Metabolite differences between stroked and opposite brain hemisphere 1 day after distal middle cerebral artery occlusion in aged mice

One day after a distal middle cerebral artery occlusion in aged male C57BL/6J mice, tissue next to the infarct (cortex, hippocampus and thalamus, excluding the infarct) was compared with a matching piece from the opposite, uninjured hemisphere of the same animals. Because both sides come from the same mice, systemic factors such as anaesthesia and surgery are shared. Itaconate is produced by ACOD1 (IRG1) in activated myeloid cells.

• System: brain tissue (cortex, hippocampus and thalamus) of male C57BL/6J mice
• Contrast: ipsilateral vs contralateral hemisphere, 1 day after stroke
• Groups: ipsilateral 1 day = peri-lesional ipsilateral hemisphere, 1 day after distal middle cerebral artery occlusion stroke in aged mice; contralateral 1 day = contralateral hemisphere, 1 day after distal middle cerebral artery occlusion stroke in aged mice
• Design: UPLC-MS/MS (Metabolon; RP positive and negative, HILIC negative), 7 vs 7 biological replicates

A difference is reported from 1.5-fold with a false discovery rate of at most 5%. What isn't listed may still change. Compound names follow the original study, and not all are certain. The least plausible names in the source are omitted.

Of 642 compounds compared, 34 were higher and none lower in “ipsilateral 1 day” than in “contralateral 1 day”.

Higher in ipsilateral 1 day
molecule	fold_change	same_direction_in
Maltotriose	14-fold	7/7
Maltose	10-fold	7/7
Itaconic acid	7.8-fold	7/7
Glucose	6.7-fold	7/7
Stearoyl ethanolamide	4.5-fold	6/7
Indolelactic acid	4.1-fold	7/7
Stachydrine	3.4-fold	7/7
Putrescine	3.2-fold	7/7
Heptadecanoyl ethanolamide (tentative)	2.9-fold	6/7
N-Acetylputrescine	2.7-fold	7/7
Methyl glucopyranoside	2.6-fold	7/7
N1-Acetylspermidine	2.6-fold	7/7
Guanidoacetic acid	2.6-fold	7/7
N-Acetyl-S-(3-hydroxypropyl)cysteine	2.5-fold	7/7
CAR 18:2 (tentative)	2.3-fold	7/7
N-Glycolylneuraminic acid	2.1-fold	7/7
Hypotaurine	2.1-fold	7/7
epsilon-(gamma-Glutamyl)lysine	2.1-fold	7/7
CAR 20:2 (tentative)	2-fold	7/7
2-Aminoadipic acid	2-fold	6/7
CAR 18:3 (tentative)	2-fold	7/7
Sulfate (tentative)	1.9-fold	7/7
N-Acetyl-beta-alanine	1.9-fold	7/7
Gluconic acid	1.8-fold	6/7
CAR 22:5 (tentative)	1.7-fold	7/7
Hexose diphosphate	1.7-fold	7/7
Allantoin	1.7-fold	7/7
Lanthionine	1.6-fold	6/7
Saccharopine	1.6-fold	7/7
DG 18:0_22:6 (tentative)	1.6-fold	7/7
CAR 16:0;OH	1.6-fold	7/7
Cystathionine	1.5-fold	6/7
CAR 18:0	1.5-fold	7/7
Trigonelline	1.5-fold	7/7

The glycogen-derived sugars maltotriose and maltose rise more than tenfold, with glucose and itaconate also sharply higher. Stearoyl and heptadecanoyl ethanolamides, polyamines (putrescine, N-acetylputrescine, N1-acetylspermidine) and several long-chain acylcarnitines are raised. N-acetyl-S-(3-hydroxypropyl)cysteine, a mercapturate formed when acrolein is detoxified, is also higher.